## TG 17:0_36:2

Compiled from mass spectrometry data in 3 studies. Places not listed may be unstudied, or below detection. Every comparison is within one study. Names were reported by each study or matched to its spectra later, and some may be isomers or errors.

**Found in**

• blood plasma (Homo sapiens): 1 study
• breast cancer cell lines (Homo sapiens): 1 study
• EO771 cells (Mus musculus): 1 study